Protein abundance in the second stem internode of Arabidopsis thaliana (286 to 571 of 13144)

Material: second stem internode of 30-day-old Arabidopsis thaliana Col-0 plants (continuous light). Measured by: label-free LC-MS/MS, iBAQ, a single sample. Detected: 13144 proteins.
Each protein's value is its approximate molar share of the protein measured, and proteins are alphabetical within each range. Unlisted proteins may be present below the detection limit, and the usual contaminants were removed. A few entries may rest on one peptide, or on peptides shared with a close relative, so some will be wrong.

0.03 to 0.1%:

| symbol | protein name |
| --- | --- |
| ACBP6 | Acyl-CoA-binding domain-containing protein 6 |
| ACLA-3 | ATP-citrate synthase alpha chain protein 3 |
| ACLB-2 | ATP-citrate synthase beta chain protein 2 |
| ACO1 | Aconitate hydratase 1 |
| ACO2 | 1-aminocyclopropane-1-carboxylate oxidase 2 |
| ACO3 | Aconitate hydratase 3, mitochondrial |
| ACR11 | ACT domain-containing protein ACR11 |
| ADF3 | Actin-depolymerizing factor 3 |
| ADK2 | Adenosine kinase 2 |
| AED3 | Aspartyl protease AED3 |
| AGP31 | Non-classical arabinogalactan protein 31 |
| AHA1 | ATPase 1, plasma membrane-type |
| ALAAT1 | Alanine aminotransferase 1, mitochondrial |
| ALDH10A8 | Aminoaldehyde dehydrogenase ALDH10A8, chloroplastic |
| ALDH11A3 | NADP-dependent glyceraldehyde-3-phosphate dehydrogenase |
| ALDH2B4 | Aldehyde dehydrogenase family 2 member B4, mitochondrial |
| AMC4 | Metacaspase-4 |
| AOC4 | Allene oxide cyclase 4, chloroplastic |
| AOR | NADPH-dependent alkenal/one oxidoreductase, chloroplastic |
| APS1 | ATP sulfurylase 1, chloroplastic |
| APS4 | ATP sulfurylase 4, chloroplastic |
| ASP1 | Aspartate aminotransferase, mitochondrial |
| ASP2 | Aspartate aminotransferase, cytoplasmic isozyme 1 |
| ASP5 | Aspartate aminotransferase, chloroplastic |
| At1g03680 | Thioredoxin M1, chloroplastic |
| At1g04170 | protein-synthesizing GTPase |
| At1g13930 | Nodulin-related protein 2 |
| At1g14810 | Semialdehyde dehydrogenase family protein |
| At1g17620 | (thale cress) hypothetical protein |
| At1g49750 | At1g49750 |
| AT1G51400 |  |
| At1g54780 | UPF0603 protein At1g54780, chloroplastic |
| At1g66430 | Probable fructokinase-6, chloroplastic |
| At1g73230 | Nascent polypeptide-associated complex subunit beta |
| At1g75040 | Pathogenesis-related protein 5 |
| At1g76160 | Pectinesterase, putative |
| At1g80170 | Probable polygalacturonase At1g80170 |
| At2g10940 | At2g10940/F15K19.1 |
| At2g20420 | Succinate--CoA ligase [ADP-forming] subunit beta, mitochondrial |
| At2g21530 | At2g21530 |
| At2g21620 | (thale cress) hypothetical protein |
| At2g21870 | Probable ATP synthase 24 kDa subunit, mitochondrial |
| At2g28790 | Pathogenesis-related thaumatin superfamily protein |
| At2g37660 | Uncharacterized protein At2g37660, chloroplastic |
| At2g45180 | At2g45180 |
| At2g47710 | Adenine nucleotide alpha hydrolases-like superfamily protein |
| At3g12390 | Nascent polypeptide-associated complex subunit alpha-like protein 1 |
| At3g20820 | Leucine-rich repeat-containing N-terminal plant-type domain-containing protein |
| At3g26450 | Major latex protein, putative |
| AT3G44100 |  |
| At3g47520 | Malate dehydrogenase, chloroplastic |
| At3g52300 | ATP synthase subunit d, mitochondrial |
| AT3G53990 |  |
| At3g54400 | Peptidase A1 domain-containing protein |
| At3g58610 | Ketol-acid reductoisomerase, chloroplastic |
| At3g63540 | Thylakoid lumenal 19 kDa protein, chloroplastic |
| At4g02580 | NADH dehydrogenase [ubiquinone] flavoprotein 2, mitochondrial |
| At4g05400 | At4g05400 |
| At4g30010 | AT4g30010/F6G3_40 |
| At4g31480 | Coatomer subunit beta-1 |
| At4g32260 | ATPase b'-subunit |
| At4g34450 | Coatomer subunit gamma |
| At5g01750 | Protein LURP-one-related 15 |
| At5g05010 | Coatomer subunit delta |
| At5g06290 | 2-Cys peroxiredoxin BAS1-like, chloroplastic |
| At5g08300 | Succinate--CoA ligase [ADP-forming] subunit alpha-1, mitochondrial |
| At5g08530 | NADH dehydrogenase [ubiquinone] flavoprotein 1, mitochondrial |
| At5g10160 | 3-hydroxyacyl-[acyl-carrier-protein] dehydratase |
| At5g11200 | RNA helicase |
| AT5G13420 |  |
| At5g13450 | ATP synthase subunit O, mitochondrial |
| At5g13850 | Nascent polypeptide-associated complex subunit alpha-like protein 3 |
| At5g14910 | AT5g14910/F2G14_30 |
| At5g19140 | (thale cress) hypothetical protein |
| At5g19440 | NAD-dependent epimerase/dehydratase domain-containing protein |
| At5g20950 | Beta-D-glucan exohydrolase-like protein |
| At5g47030 | ATP synthase subunit delta', mitochondrial |
| At5g58330 | Malate dehydrogenase [NADP], chloroplastic |
| ATOZI1 |  |
| ATPC | ATP synthase subunit gamma, mitochondrial |
| ATPD | ATP synthase subunit delta, chloroplastic |
| atpE | ATP synthase epsilon chain, chloroplastic |
| BCA1 | Beta carbonic anhydrase 1, chloroplastic |
| BGLU44 | Beta-glucosidase 44 |
| BOU | Mitochondrial carnitine/acylcarnitine carrier-like protein |
| BTF3 | Basic transcription factor 3 |
| BTR1 | Protein BTR1 |
| CAC2 | Biotin carboxylase, chloroplastic |
| CAP1 | Cyclase-associated protein 1 |
| CBBY | CBBY-like protein |
| CBR1 | NADH--cytochrome b5 reductase 1 |
| CBR2 | NADH-cytochrome b5 reductase-like protein |
| CCaP1 | Cytosolic calcium-binding protein 1 |
| CCH | Copper transport protein CCH |
| CDC48A | Cell division control protein 48 homolog A |
| CHC2 | Clathrin heavy chain 2 |
| CLC2 | Clathrin light chain 2 |
| CLPC1 | Chaperone protein ClpC1, chloroplastic |
| CML13 | Probable calcium-binding protein CML13 |
| CNX1 | Calnexin homolog 1 |
| COR47 | Dehydrin COR47 |
| COX6B-1 | Cytochrome c oxidase subunit 6b-1 |
| CP12-1 | Calvin cycle protein CP12-1, chloroplastic |
| CPN10 | 10 kDa chaperonin, mitochondrial |
| CPN60 | Chaperonin CPN60, mitochondrial |
| CPN60B1 | Chaperonin 60 subunit beta 1, chloroplastic |
| CPX1 | Coproporphyrinogen-III oxidase 1, chloroplastic |
| CRT1 | Calreticulin-1 |
| CRT2 | Calreticulin-2 |
| CURT1A | Protein CURVATURE THYLAKOID 1A, chloroplastic |
| CYFBP | Fructose-1,6-bisphosphatase, cytosolic |
| CYP20-1 | Peptidyl-prolyl cis-trans isomerase CYP20-1 |
| CYTB5-E | Cytochrome b5 isoform E |
| DAP | LL-diaminopimelate aminotransferase, chloroplastic |
| DGR2 | Protein DUF642 L-GALACTONO-1,4-LACTONE-RESPONSIVE GENE 2 |
| DJ1A | Protein DJ-1 homolog A |
| E1 ALPHA | Pyruvate dehydrogenase E1 component subunit alpha-1, mitochondrial |
| EBP1 | ERBB-3 BINDING PROTEIN 1 |
| EMB1144 | Chorismate synthase, chloroplastic |
| EXPA1 | Expansin-A1 |
| FBA1 | Fructose-bisphosphate aldolase 1, chloroplastic |
| FBA3 | Fructose-bisphosphate aldolase 3, chloroplastic |
| FKBP12 | Peptidyl-prolyl cis-trans isomerase FKBP12 |
| FLA12 | Fasciclin-like arabinogalactan protein 12 |
| FLA13 | Fasciclin-like arabinogalactan protein 13 |
| FLA7 | Fasciclin-like arabinogalactan protein 7 |
| FLR1 | Leucine-rich repeat protein FLOR 1 |
| FOLD2 | Bifunctional protein FolD 2 |
| FTSH1 | ATP-dependent zinc metalloprotease FTSH 1, chloroplastic |
| FTSH2 | ATP-dependent zinc metalloprotease FTSH 2, chloroplastic |
| GAMMACA2 | Gamma carbonic anhydrase 2, mitochondrial |
| GDH2 | Glutamate dehydrogenase 2 |
| GDI1 | Guanosine nucleotide diphosphate dissociation inhibitor 1 |
| GDI2 | Guanosine nucleotide diphosphate dissociation inhibitor 2 |
| GGP1 | Gamma-glutamyl peptidase 1 |
| GLN1-2 | Glutamine synthetase cytosolic isozyme 1-2 |
| GLO2 | Glycolate oxidase 2 |
| GLP4 | Germin-like protein subfamily 2 member 1 |
| GLU1 | Ferredoxin-dependent glutamate synthase 1, chloroplastic/mitochondrial |
| GLY3 | Persulfide dioxygenase ETHE1 homolog, mitochondrial |
| GLYR1 | Glyoxylate/succinic semialdehyde reductase 1 |
| GRF10 | 14-3-3-like protein GF14 epsilon |
| GRF4 | 14-3-3-like protein GF14 phi |
| GSA2 | Glutamate-1-semialdehyde 2,1-aminomutase 2, chloroplastic |
| GSH1 | Glutamate--cysteine ligase, chloroplastic |
| GSTF10 | Glutathione S-transferase F10 |
| GSTU13 | Glutathione S-transferase U13 |
| GSTU19 | Glutathione S-transferase U19 |
| HCF136 | Photosystem II stability/assembly factor HCF136, chloroplastic |
| HEMC | Porphobilinogen deaminase, chloroplastic |
| HS1 | Stress-response A/B barrel domain-containing protein HS1 |
| HSP70-14 | Heat shock 70 kDa protein 14 |
| HSP90-7 | Endoplasmin homolog |
| HTR2 | Histone H3.1 |
| IDH1 | Isocitrate dehydrogenase [NAD] regulatory subunit 1, mitochondrial |
| IMDH1 | 3-isopropylmalate dehydrogenase 1, chloroplastic |
| JAL23 | Jacalin-related lectin 23 |
| KAS1 | 3-oxoacyl-[acyl-carrier-protein] synthase I, chloroplastic |
| LACS4 | Long chain acyl-CoA synthetase 4 |
| LFNR2 | Ferredoxin--NADP reductase, leaf isozyme 2, chloroplastic |
| LHCA4 | Chlorophyll a-b binding protein 4, chloroplastic |
| LHCB2.2 | Chlorophyll a-b binding protein 2.2, chloroplastic |
| LHCB4.3 | Chlorophyll a-b binding protein CP29.3, chloroplastic |
| LRX3 | Leucine-rich repeat extensin-like protein 3 |
| LRX4 | Leucine-rich repeat extensin-like protein 4 |
| MDAR2 | Monodehydroascorbate reductase 2 |
| MLP43 | MLP-like protein 43 |
| MOD1 | Enoyl-[acyl-carrier-protein] reductase [NADH], chloroplastic |
| MPA1 | Puromycin-sensitive aminopeptidase |
| MPPbeta | Probable mitochondrial-processing peptidase subunit beta, mitochondrial |
| MRSA2 | Peptide methionine sulfoxide reductase A2 |
| MTHFR2 | Methylenetetrahydrofolate reductase (NADH) 2 |
| NADP-ME2 | NADP-dependent malic enzyme 2 |
| NDPK3 | Nucleoside diphosphate kinase III, chloroplastic/mitochondrial |
| NIT1 | Nitrilase 1 |
| NRS/ER | Bifunctional dTDP-4-dehydrorhamnose 3,5-epimerase/dTDP-4-dehydrorhamnose reductase |
| NTF2A | Nuclear transport factor 2A |
| NTF2B | Nuclear transport factor 2B |
| NTR2 | Thioredoxin reductase 2 |
| OASA1 | Cysteine synthase 1 |
| OASB | Cysteine synthase, chloroplastic/chromoplastic |
| OEP161 | Outer envelope pore protein 16-1, chloroplastic |
| OSCA3.1 | Hyperosmolality-gated Ca2+ permeable channel 3.1 |
| P23-1 | Co-chaperone protein p23-1 |
| PAB1 | Proteasome subunit alpha type-2-A |
| PAP26 | Bifunctional purple acid phosphatase 26 |
| PAP6 | Plastid-lipid-associated protein 6, chloroplastic |
| PATL2 | Patellin-2 |
| PATL3 | Patellin-3 |
| PBA1 | Proteasome subunit beta type-6 |
| PBD2 | Proteasome subunit beta type-2-B |
| PBF1 | Proteasome subunit beta type-1 |
| PDF1.2C | Defensin-like protein 17 |
| PDH2 | Pyruvate dehydrogenase E1 component subunit beta-1, mitochondrial |
| PDIL1-1 | Protein disulfide isomerase-like 1-1 |
| PDIL2-1 | Protein disulfide-isomerase like 2-1 |
| PDX13 | Pyridoxal 5'-phosphate synthase subunit PDX1.3 |
| PED1 | 3-ketoacyl-CoA thiolase 2, peroxisomal |
| PER34 | Peroxidase 34 |
| PER42 | Peroxidase 42 |
| PFP-BETA1 | Pyrophosphate--fructose 6-phosphate 1-phosphotransferase subunit beta 1 |
| PGD3 | 6-phosphogluconate dehydrogenase, decarboxylating 3, chloroplastic |
| PGDH1 | D-3-phosphoglycerate dehydrogenase 1, chloroplastic |
| PGIP2 | Polygalacturonase inhibitor 2 |
| PGM1 | 2,3-bisphosphoglycerate-independent phosphoglycerate mutase 1 |
| PGM2 | Probable 2,3-bisphosphoglycerate-independent phosphoglycerate mutase 2 |
| PIP1-5 | Probable aquaporin PIP1-5 |
| PIP2-2 | Aquaporin PIP2-2 |
| PMM | Phosphomannomutase |
| PNSL5 | Photosynthetic NDH subunit of lumenal location 5, chloroplastic |
| POP2 | Gamma-aminobutyrate transaminase POP2, mitochondrial |
| PPA6 | Soluble inorganic pyrophosphatase 6, chloroplastic |
| PRXIIF | Peroxiredoxin-2F, mitochondrial |
| PSAT1 | Phosphoserine aminotransferase 1, chloroplastic |
| PSB28 | Photosystem II reaction center PSB28 protein, chloroplastic |
| PSBT | Photosystem II 5 kDa protein, chloroplastic |
| PSRP2 | Small ribosomal subunit protein cS22 |
| PTAC16 | Protein PLASTID TRANSCRIPTIONALLY ACTIVE 16, chloroplastic |
| RABB1C | Ras-related protein RABB1c |
| RANBP1A | Ran-binding protein 1 homolog a |
| RD21A | Cysteine proteinase RD21A |
| RGP2 | UDP-arabinopyranose mutase 2 |
| RPE | Ribulose-5-phosphate-3-epimerase, chloroplastic |
| RPI3 | Probable ribose-5-phosphate isomerase 3, chloroplastic |
| RPL1 | Large ribosomal subunit protein uL1c |
| RPL10C | Large ribosomal subunit protein uL16x |
| RPL12B | Large ribosomal subunit protein uL11y |
| RPL12C | Large ribosomal subunit protein bL12cx |
| rpl14 | Large ribosomal subunit protein uL14c |
| rpl16 | Large ribosomal subunit protein uL16c |
| rpl2-A | Large ribosomal subunit protein uL2cz/uL2cy |
| RPL30B | Large ribosomal subunit protein eL30y |
| RPL34B | Large ribosomal subunit protein eL34y |
| RPL34C | Large ribosomal subunit protein eL34x |
| RPL37AC | Large ribosomal subunit protein eL43y |
| RPL38A | Large ribosomal subunit protein eL38z/eL38y |
| RPL3A | Large ribosomal subunit protein uL3c |
| RPL5 | Large ribosomal subunit protein uL5c |
| RPL6 | Large ribosomal subunit protein uL6c |
| RPL6A | Large ribosomal subunit protein eL6z |
| RPL7B | Large ribosomal subunit protein uL30y |
| RPL8A | Large ribosomal subunit protein uL2z |
| RPL9 | Large ribosomal subunit protein bL9c |
| RPN11 | 26S proteasome non-ATPase regulatory subunit 14 homolog |
| RPP2C | Large ribosomal subunit protein P2x |
| RPS1 | Small ribosomal subunit protein bS1c |
| RPS10C | Small ribosomal subunit protein eS10x |
| rps11 | Small ribosomal subunit protein uS11c |
| RPS11C | Small ribosomal subunit protein uS17x |
| RPS15A | Small ribosomal subunit protein uS19u |
| RPS15AA | Small ribosomal subunit protein uS8z/uS8w |
| RPS18A | Small ribosomal subunit protein uS13z/uS13y/uS13x |
| RPS23B | Small ribosomal subunit protein uS12y |
| RPS24A | Small ribosomal subunit protein eS24z |
| RPS25B | Small ribosomal subunit protein eS25y |
| RPS27B | Small ribosomal subunit protein eS27y |
| RPS27D | Small ribosomal subunit protein eS27w |
| rps3 | Small ribosomal subunit protein uS3c |
| RPS3AB | Small ribosomal subunit protein eS1y |
| rps4 | Small ribosomal subunit protein uS4c |
| RPS5A | Small ribosomal subunit protein uS7z |
| RPS7A | Small ribosomal subunit protein eS7z |
| RPS7C | Small ribosomal subunit protein eS7x |
| RTNLB2 | Reticulon-like protein B2 |
| SBT1.8 | Subtilisin-like protease SBT1.8 |
| SDH | Sorbitol dehydrogenase |
| SEOA | Protein SIEVE ELEMENT OCCLUSION A |
| SFGH | S-formylglutathione hydrolase |
| SIR | Assimilatory sulfite reductase (ferredoxin), chloroplastic |
| SKU5 | Monocopper oxidase-like protein SKU5 |
| SPR1 | Protein SPIRAL1 |
| STR4 | Rhodanese-like domain-containing protein 4, chloroplastic |
| TED6 | Protein TRACHEARY ELEMENT DIFFERENTIATION-RELATED 6 |
| THI1 | Thiamine thiazole synthase, chloroplastic |
| TIL | Temperature-induced lipocalin-1 |
| TL29 | Thylakoid lumenal 29 kDa protein, chloroplastic |
| TUBB1 | Tubulin beta-1 chain |
| TUBB5 | Tubulin beta-5 chain |
| UGD3 | UDP-glucose 6-dehydrogenase 3 |
| UGP1 | UTP--glucose-1-phosphate uridylyltransferase 1 |
| UMK3 | UMP-CMP kinase 3 |
| VHA-C | V-type proton ATPase subunit C |
| VSP1 | Vegetative storage protein 1 |
| XYL1 | Alpha-xylosidase 1 |
| YchF1 | Obg-like ATPase 1 |
| YMF19 | ATP synthase protein YMF19 |